## Metabolites in fine roots of Festuca rubra (red fescue) from a grassland biodiversity experiment

Fine roots attached to red fescue plants were taken from soil cores in plots of the Jena Experiment, a German grassland experiment with plots of 1 to 60 species. Washed roots were frozen, freeze-dried, extracted in aqueous methanol and analysed by untargeted reversed-phase LC-MS in positive mode. Plants from plots of differing species richness are considered together.

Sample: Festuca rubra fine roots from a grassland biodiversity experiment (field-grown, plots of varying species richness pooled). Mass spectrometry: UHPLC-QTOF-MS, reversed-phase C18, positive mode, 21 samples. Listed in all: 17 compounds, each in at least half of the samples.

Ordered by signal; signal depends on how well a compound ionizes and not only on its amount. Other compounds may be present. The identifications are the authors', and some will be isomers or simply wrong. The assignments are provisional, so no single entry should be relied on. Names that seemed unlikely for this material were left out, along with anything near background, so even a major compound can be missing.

Rank	Molecule
1	LPC 16:0
2	Glutamic acid
3	LPE 16:0
4	LPE 18:2
5	Glutamine
6	Arginine
7	Adenine
8	LPE 18:1
9	LPC 18:3
10	LPE 18:3
11	gamma-Glu-Leu
12	Aspartic acid
13	LPE 18:0
14	1-O-Sinapoylglucose
15	Pyridoxine
16	Ile-Pro
17	Sinapoyl glucoside

Lysophospholipids and the amino acids glutamate, glutamine and arginine lead the annotated signals. Annotated phenolics include the sinapoyl glucose conjugates 1-O-sinapoylglucose and sinapoyl glucoside. Names are putative spectral assignments.